# Polar metabolites and sterols in spleen of saline-injected mice by GC-MS

Mice received an intraperitoneal injection of saline and their spleens were collected six hours later as uninfected controls for a Vibrio parahaemolyticus infection study. Spleen extracts were derivatized by methoximation and silylation and analysed by gas chromatography–mass spectrometry, with compounds identified against a spectral library. The spleen is a blood-rich lymphoid organ, so its metabolites reflect both immune cells and circulating blood.

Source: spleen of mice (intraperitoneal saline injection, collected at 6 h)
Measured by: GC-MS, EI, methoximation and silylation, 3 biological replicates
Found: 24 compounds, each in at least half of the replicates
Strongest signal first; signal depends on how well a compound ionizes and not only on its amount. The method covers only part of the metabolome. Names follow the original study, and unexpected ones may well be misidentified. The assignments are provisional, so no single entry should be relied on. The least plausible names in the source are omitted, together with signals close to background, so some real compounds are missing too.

rank,name
1,Lactic acid
2,Cholesterol
3,Proline
4,myo-Inositol
5,Urea
6,Phosphate
7,Aspartic acid
8,Glycine
9,Glucose
10,Malic acid
11,Threonine
12,Serine
13,Succinic acid
14,Arachidonic acid
15,Creatinine
16,Linoleic acid
17,Myristic acid
18,Isoleucine
19,Inositol
20,Citric acid
21,Galactose
22,Tyrosine
23,Cysteine
24,Fructose

Lactic acid and cholesterol give the strongest signals, followed by proline, myo-inositol, urea and phosphate, a pattern typical of GC-MS profiles of animal tissue. Much of the rest is small amino acids, TCA-cycle intermediates such as malate, succinate and citrate, and free fatty acids including arachidonic and linoleic acid. Because the organ holds a lot of blood, some of these metabolites, such as urea and glucose, partly reflect plasma.